## 4-Hydroxyhippuric acid

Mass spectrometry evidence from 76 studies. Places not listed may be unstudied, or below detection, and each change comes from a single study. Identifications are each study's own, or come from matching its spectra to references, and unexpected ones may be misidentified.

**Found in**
- blood plasma (Homo sapiens) [17 studies]
- blood serum (Homo sapiens) [14 studies]
- urine (Homo sapiens) [10 studies]
- blood serum (Mus musculus) [9 studies]
- feces (Homo sapiens) [4 studies]
- liver (Mus musculus) [3 studies]
- blood serum (Capra hircus) [2 studies]
- breast milk (Homo sapiens) [2 studies]
- blood plasma (Mus musculus) [2 studies]
- blood serum (Ovis aries) [2 studies]
- blood serum (Rattus norvegicus) [2 studies]
- milk (Bos taurus) [1 study]
- blood serum (Bos taurus) [1 study]
- colostrum (Homo sapiens) [1 study]
- skin (Homo sapiens) [1 study]
- meconium (Homo sapiens) [1 study]
- pancreas (Homo sapiens) [1 study]
- feces (Mus musculus) [1 study]
- cecal contents (Mus musculus) [1 study]
- prostate (Mus musculus) [1 study]
- placenta (Mus musculus) [1 study]
- fetal serum (Mus musculus) [1 study]
- blood plasma (Rattus norvegicus) [1 study]
- urine (Rattus norvegicus) [1 study]
- kidney (Rattus norvegicus) [1 study]
- blood serum (Sus scrofa) [1 study]
- blood plasma (Sus scrofa) [1 study]
- heart (Sus scrofa) [1 study]

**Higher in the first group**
- carbapenem-susceptible K. pneumoniae sepsis vs culture-negative sepsis [serum of adult sepsis patients]: 3.1× (n=15)
- cecal transfer from exercise-trained vs sedentary donors, both with hindlimb immobilization [blood serum of adult female C57BL/6J mice]: 3.1× (n=9)
- Charles River (hyperparasitemia-susceptible) vs Jackson (resistant) vendor mice [blood serum of 7-week-old female C57BL/6 mice]: 1.9× (n=6)
- inflammatory bowel disease vs healthy controls [human feces]: 6.3× (n=43)
- antibiotic treatment vs untreated [feces of female C57BL/6J mice]: quantified only in antibiotics (n=8)

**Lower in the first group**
- Pangxiejiao extract 1 g/kg/d vs none, both on high-fat high-fructose diet [blood plasma of male Sprague-Dawley rats]: 1.7× (n=6)
- 12 months vs 6 months, vaginally delivered non-allergic infants [feces of human infants at risk of allergy]: 2.2× (n=39)
- yogurt (fermented) vs non-fermented milk [lyophilized dairy products made from cow's milk]: 1.9× (n=5)